Title: LPI 16:1

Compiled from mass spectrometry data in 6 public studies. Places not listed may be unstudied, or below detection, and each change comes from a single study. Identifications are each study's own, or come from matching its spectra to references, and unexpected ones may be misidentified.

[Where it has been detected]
cultured cells (Candida albicans) | 2 studies
whole adult (Drosophila melanogaster) | 1 study
breast cancer cell lines (Homo sapiens) | 1 study
cultured cells (Saccharomyces cerevisiae) | 1 study
mycelium (Verticillium dahliae) | 1 study